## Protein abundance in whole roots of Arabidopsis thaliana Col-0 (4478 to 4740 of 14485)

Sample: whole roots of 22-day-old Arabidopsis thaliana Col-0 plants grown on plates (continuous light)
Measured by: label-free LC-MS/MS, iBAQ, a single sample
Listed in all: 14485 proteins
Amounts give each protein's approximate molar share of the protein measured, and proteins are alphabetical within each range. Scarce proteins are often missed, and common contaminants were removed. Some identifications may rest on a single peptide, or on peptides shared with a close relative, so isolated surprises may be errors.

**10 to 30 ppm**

| Gene name | Description |
| --- | --- |
| AAAS | Aladin |
| ABCB1 | ABC transporter B family member 1 |
| ABCD1 | ABC transporter D family member 1 |
| AE7 | Protein AE7 |
| AGD12 | ADP-ribosylation factor GTPase-activating protein AGD12 |
| AGD14 | Probable ADP-ribosylation factor GTPase-activating protein AGD14 |
| AHL29 | AT-hook motif nuclear-localized protein 29 |
| ALA1 | Phospholipid-transporting ATPase 1 |
| ALMT3 | Putative aluminum-activated malate transporter 3 |
| AP3BA | AP3-complex subunit beta-A |
| APC7 | Anaphase-promoting complex subunit 7 |
| ARAC3 | Rac-like GTP-binding protein ARAC3 |
| ARAD1 | Probable arabinosyltransferase ARAD1 |
| ARD2 | Acireductone dioxygenase 2 |
| At1g01730 | T1N6.14 protein |
| At1g05785 | Got1/Sft2-like vescicle transport protein family |
| At1g10310 | NADPH-dependent pterin aldehyde reductase |
| AT1G14130 |  |
| At1g15200 | Pinin/SDK/MemA protein domain-containing protein |
| At1g15860 | Defective in cullin neddylation protein |
| At1g21660 | AT1G21660 protein |
| At1g22180 | CRAL-TRIO domain-containing protein |
| At1g23120 | Polyketide cyclase/dehydrase and lipid transport superfamily protein |
| At1g25420 | Uncharacterized protein At1g25420 |
| At1g26300 | BSD domain-containing protein |
| At1g29850 | Uncharacterized protein |
| At1g30130 | At1g30130 |
| At1g33470 | RNA-binding (RRM/RBD/RNP motifs) family protein |
| At1g44770 | At1g44770 |
| At1g44800 | WAT1-related protein At1g44800 |
| At1g48110 | Uncharacterized protein At1g48110 |
| At1g51560 | CREG-like beta-barrel domain-containing protein |
| At1g51830 | non-specific serine/threonine protein kinase |
| At1g52370 | Large ribosomal subunit protein uL22c |
| At1g56140 | Probable LRR receptor-like serine/threonine-protein kinase At1g56140 |
| At1g61670 | Lung seven transmembrane receptor family protein |
| At1g67360 | REF/SRPP-like protein At1g67360 |
| At1g68220 | Aerobic coproporphyrinogen-III oxidase (DUF1218) |
| At1g70280 | NHL domain-containing protein |
| At1g71500 | Uncharacterized protein At1g71500 |
| At1g72340 | Translation initiation factor eIF2B subunit alpha |
| At1g74160 | Uncharacterized protein At1g74160 |
| At1g76020 | Thioredoxin-like fold domain-containing protein |
| At1g77480 | Aspartic proteinase Asp1 |
| At1g77840 | Probable eukaryotic translation initiation factor 5-2 |
| At1g80180 | MAPK kinase substrate protein At1g80180 |
| At1g80270 | Pentatricopeptide repeat-containing protein At1g80270, mitochondrial |
| At2g01220 | Uncharacterized protein At2g01220 |
| At2g15240 | At2g15240/F15A23.2 |
| At2g19490 | DNA repair protein recA homolog 3, mitochondrial |
| At2g25520 | Probable sugar phosphate/phosphate translocator At2g25520 |
| At2g25830 | Probable transcriptional regulatory protein At2g25830 |
| At2g31710 | Vacuolar ATPase assembly integral membrane protein VMA21 homolog |
| At2g34810 | Berberine bridge enzyme-like 16 |
| At2g35900 | Mal d 1-associated protein |
| At2g36410 | Expressed protein |
| At2g38000 | Chaperone protein dnaJ-like protein |
| At2g38870 | Protease inhibitor |
| At2g40980 | At2g40980 |
| At2g42230 | TBCC domain-containing protein 1 |
| At2g44380 | At2g44380 |
| At2g46900 | AT2G46900 protein |
| At3g01800 | Ribosome-recycling factor, chloroplastic |
| At3g02730 | Thioredoxin F1, chloroplastic |
| At3g03070 | NADH dehydrogenase [ubiquinone] iron-sulfur protein 6, mitochondrial |
| At3g06530 | Uncharacterized protein At3g06530 |
| At3g09350 | Fes1A |
| AT3G12915 |  |
| At3g13940 | DNA binding / DNA-directed RNA polymerase |
| At3g15180 | ARM repeat superfamily protein |
| At3g19740 | P-loop containing nucleoside triphosphate hydrolases superfamily protein |
| At3g20920 | Translocation protein SEC62 |
| At3g21215 | RRM domain-containing protein |
| At3g22980 | Elongation factor-like 1 |
| At3g26380 | Alpha-galactosidase |
| AT3G26780 |  |
| At3g48460 | GDSL esterase/lipase At3g48460 |
| At3g51140 | DnaJ (DUF3353) |
| At3g51250 | Senescence/dehydration-associated protein At3g51250 |
| At3g51660 | LS1-like protein |
| At3g52640/At3g52650 | Nicastrin |
| At3g56120 | tRNA (guanine(37)-N(1))-methyltransferase 1 |
| At3g57340 | J domain-containing protein |
| At3g59980 | (thale cress) hypothetical protein |
| At3g61180 | RING-type E3 ubiquitin transferase |
| At3g61200 | Thioesterase domain-containing protein |
| At3g62140 | FAM192A/Fyv6 N-terminal domain-containing protein |
| At3g62370 | AT3G62370 protein |
| At3g62790 | NADH dehydrogenase [ubiquinone] iron-sulfur protein 5-B |
| At4g11410 | NAD(P)-binding Rossmann-fold superfamily protein |
| At4g14360 | Probable methyltransferase PMT3 |
| At4g16233 | GDSL-like lipase/acylhydrolase superfamily protein |
| At4g25835 | AAA-ATPase At4g25835 |
| At4g26550 | Vesicle transport protein |
| At4g26650 | HnRNP-like protein |
| At4g32870 | At4g32870 |
| At4g33760 | Aspartate--tRNA ligase, chloroplastic/mitochondrial |
| At4g36210 | Transmembrane/coiled-coil protein (DUF726) |
| At4g36960 | RRM domain-containing protein |
| At4g39840 | Cell wall integrity/stress response component-like protein |
| At5g01460 | LIMR family protein At5g01460 |
| AT5G08540 |  |
| At5g09890 | non-specific serine/threonine protein kinase |
| At5g14680 | Adenine nucleotide alpha hydrolases-like superfamily protein |
| At5g16060 | COX assembly mitochondrial protein |
| At5g16940 | Carbon-sulfur lyase |
| At5g17010 | D-xylose-proton symporter-like 2 |
| AT5G18790 |  |
| At5g20160 | H/ACA ribonucleoprotein complex subunit 2 |
| At5g20970 | HSP20-like chaperones superfamily protein |
| At5g22100 | Probable RNA 3'-terminal phosphate cyclase-like protein |
| AT5G23200 |  |
| At5g25940 | Nodulin-like protein |
| At5g35740 | X8 domain-containing protein |
| AT5G39600 |  |
| At5g44390 | Berberine bridge enzyme-like 25 |
| At5g46620 | (thale cress) hypothetical protein |
| At5g47540 | Putative MO25-like protein At5g47540 |
| AT5G48240 |  |
| At5g55140 | Large ribosomal subunit protein uL30m |
| At5g58410 | E3 ubiquitin-protein ligase listerin |
| AT5G62720 |  |
| At5g64160 | (thale cress) hypothetical protein |
| At5g64500 | Probable sphingolipid transporter spinster homolog 2 |
| AXL1 | NEDD8-activating enzyme E1 regulatory subunit AXL |
| C50 | Chaperone protein dnaJ 50 |
| CAMTA3 | Calmodulin-binding transcription activator 3 |
| CBSCBSPB1 | CBS domain-containing protein CBSCBSPB1 |
| CESA6 | Cellulose synthase A catalytic subunit 6 [UDP-forming] |
| CHI | Endochitinase CHI |
| CHR11 | ISWI chromatin-remodeling complex ATPase CHR11 |
| CID12 | Polyadenylate-binding protein-interacting protein 12 |
| CID3 | Polyadenylate-binding protein-interacting protein 3 |
| CLPT2 | ATP-dependent Clp protease ATP-binding subunit CLPT2, chloroplastic |
| CML12 | Calmodulin-like protein 12 |
| CML14 | Probable calcium-binding protein CML14 |
| COBL7 | COBRA-like protein 7 |
| COG8 | Conserved oligomeric Golgi complex subunit 8 |
| COR413PM1 | Cold-regulated 413 plasma membrane protein 1 |
| CP1 | Calcium-binding protein CP1 |
| CPK29 | Calcium-dependent protein kinase 29 |
| CPRD49 | GDSL esterase/lipase CPRD49 |
| CSLC6 | Probable xyloglucan glycosyltransferase 6 |
| CSP1 | Cold shock protein 1 |
| CWINV3 | Beta-fructofuranosidase, insoluble isoenzyme CWINV3 |
| CYP23 | Peptidyl-prolyl cis-trans isomerase CYP23 |
| CYS5 | Cysteine proteinase inhibitor 5 |
| DAAT | D-amino-acid transaminase, chloroplastic |
| DDL | FHA domain-containing protein DDL |
| DHDPS1 | 4-hydroxy-tetrahydrodipicolinate synthase 1, chloroplastic |
| DMP6 | Protein DMP6 |
| DSEL | Phospholipase A1-IIgamma |
| DTX19 | Protein DETOXIFICATION 19 |
| DXO1 | NAD-capped RNA hydrolase DXO1 |
| ELD1 | Glycosyltransferase-like KOBITO 1 |
| ELP2 | Elongator complex protein 2 |
| EMB2768 | Tyrosine--tRNA ligase, chloroplastic/mitochondrial |
| FDH | 3-ketoacyl-CoA synthase 10 |
| FEY | Dehydrogenase/reductase SDR family member FEY |
| FOX2 | Berberine bridge enzyme-like 4 |
| GAE1 | UDP-glucuronate 4-epimerase 1 |
| GAUT7 | Probable galacturonosyltransferase 7 |
| GLUTRBP | Glutamyl-tRNA reductase-binding protein, chloroplastic |
| GPC1 | Glycerophosphocholine acyltransferase 1 |
| GPDHC1 | Glycerol-3-phosphate dehydrogenase [NAD(+)] GPDHC1, cytosolic |
| GRDP1 | Glycine-rich domain-containing protein 1 |
| GRP3S | Glycine-rich protein 3 short isoform |
| GSNAP | Gamma-soluble NSF attachment protein |
| GSTF4 | Glutathione S-transferase F4 |
| GSTU14 | Glutathione S-transferase U14 |
| GSTU5 | Glutathione S-transferase U5 |
| GTE4 | Transcription factor GTE4 |
| HCF136 | Photosystem II stability/assembly factor HCF136, chloroplastic |
| HIPP06 | Heavy metal-associated isoprenylated plant protein 6 |
| HMGB2 | High mobility group B protein 2 |
| HOP3 | Hsp70-Hsp90 organizing protein 3 |
| IMP4 |  |
| IQD32 | Protein IQ-DOMAIN 32 |
| IWS1 | Protein IWS1 homolog 1 |
| KEA1 | K(+) efflux antiporter 1, chloroplastic |
| LAP3 | Leucine aminopeptidase 3, chloroplastic |
| LFR | Armadillo repeat-containing protein LFR |
| LIP2 | Octanoyltransferase LIP2, mitochondrial |
| LSH6 | Protein LIGHT-DEPENDENT SHORT HYPOCOTYLS 6 |
| MAMYB | Transcription factor MAMYB |
| MCM2 | DNA replication licensing factor MCM2 |
| MED19A | Mediator of RNA polymerase II transcription subunit 19a |
| MEMB11 | Membrin-11 |
| MES9 | Methylesterase 9 |
| ML5 | Protein MEI2-like 5 |
| MNS2 | Mannosyl-oligosaccharide 1,2-alpha-mannosidase MNS2 |
| MOR1 | Protein MOR1 |
| MOS14 | Transportin MOS14 |
| MS3 | 5-methyltetrahydropteroyltriglutamate--homocysteine methyltransferase 3, chloroplastic |
| NAC081 | Protein ATAF2 |
| NDB1 | External alternative NAD(P)H-ubiquinone oxidoreductase B1, mitochondrial |
| NFS2 | Cysteine desulfurase 1, chloroplastic |
| NPC4 | Non-specific phospholipase C4 |
| NPF2.9 | Protein NRT1/ PTR FAMILY 2.9 |
| OSCA1.2 | Hyperosmolality-gated Ca2+ permeable channel 1.2 |
| OVA7 | Serine--tRNA ligase, chloroplastic/mitochondrial |
| OXA1 | Mitochondrial inner membrane protein OXA1 |
| PAD4 | Lipase-like PAD4 |
| PAI2 | N-(5'-phosphoribosyl)anthranilate isomerase 2, chloroplastic |
| PAP18 | Purple acid phosphatase 18 |
| PDIL1-5 | Protein disulfide isomerase-like 1-5 |
| PDPK1 | 3-phosphoinositide-dependent protein kinase 1 |
| PDX11 | Pyridoxal 5'-phosphate synthase subunit PDX1.1 |
| PER60 | Peroxidase 60 |
| PGL4 | Probable 6-phosphogluconolactonase 4 |
| PME24 | Putative pectinesterase/pectinesterase inhibitor 24 |
| PP2A5 | Serine/threonine-protein phosphatase PP2A-5 catalytic subunit |
| PP2A6 | Protein PHLOEM PROTEIN 2-LIKE A6 |
| PRDA1 | Protein PEP-RELATED DEVELOPMENT ARRESTED 1, chloroplastic |
| PRP1 | Proline-rich protein 1 |
| PRP40A | Pre-mRNA-processing protein 40A |
| RABA5A | Ras-related protein RABA5a |
| RABE1D | Ras-related protein RABE1d |
| RBOHD | Respiratory burst oxidase homolog protein D |
| RH24 | DEAD-box ATP-dependent RNA helicase 24 |
| RH28 | DEAD-box ATP-dependent RNA helicase 28 |
| RKL1 | Probable inactive receptor kinase At1g48480 |
| RPA2B | Replication protein A 32 kDa subunit B |
| rps5 | Small ribosomal subunit protein uS5c |
| RPS9 | Small ribosomal subunit protein uS9c |
| RPSaB | Small ribosomal subunit protein uS2y |
| RRP6L2 | Protein RRP6-like 2 |
| RZ1B | Glycine-rich RNA-binding protein RZ1B |
| S40-1 | Protein S40-1 |
| SAE1A | SUMO-activating enzyme subunit 1A |
| SBT1.5 | Subtilisin-like protease SBT1.5 |
| SNAP33 | SNAP25 homologous protein SNAP33 |
| SP1L5 | Protein SPIRAL1-like 5 |
| STA1 | Protein STABILIZED1 |
| STIC2 | Nucleoid-associated protein At2g24020, chloroplastic |
| SYP52 | Syntaxin-52 |
| TET7 | Tetraspanin-7 |
| THO3 | THO complex subunit 3 |
| THO6 | THO complex subunit 6 |
| TIC20-II | Protein TIC 20-II, chloroplastic |
| TIC214 | Protein TIC 214 |
| TIC55 | Protein TIC 55, chloroplastic |
| TIM22-2 | Chloroplastic import inner membrane translocase subunit TIM22-2 |
| TMKL1 | Putative kinase-like protein TMKL1 |
| TMN6 | Transmembrane 9 superfamily member 6 |
| TOPP3 | Serine/threonine-protein phosphatase PP1 isozyme 3 |
| TOPP8 | Serine/threonine-protein phosphatase PP1 isozyme 8 |
| TPS6 | Alpha,alpha-trehalose-phosphate synthase [UDP-forming] 6 |
| TYRAAT2 | Arogenate dehydrogenase 2, chloroplastic |
| U2B'' | U2 small nuclear ribonucleoprotein B'' |
| UBC6 | Ubiquitin-conjugating enzyme E2 6 |
| UEV1A | Ubiquitin-conjugating enzyme E2 variant 1A |
| UGT71C2 | UDP-glycosyltransferase 71C2 |
| UGT86A2 | UDP-glycosyltransferase 86A2 |
| VIP2 | Inositol hexakisphosphate and diphosphoinositol-pentakisphosphate kinase VIP2 |
| VPS52 | Vacuolar protein sorting-associated protein 52 A |
| VSR6 | Vacuolar-sorting receptor 6 |
| VTI11 | Vesicle transport v-SNARE 11 |
| WIN2 | Probable protein phosphatase 2C 59 |
| WSD7 | Wax ester synthase/diacylglycerol acyltransferase 7 |
| XRN4 | 5'-3' exoribonuclease 4 |
| XTH18 | Probable xyloglucan endotransglucosylase/hydrolase protein 18 |
| ZEP | Zeaxanthin epoxidase, chloroplastic |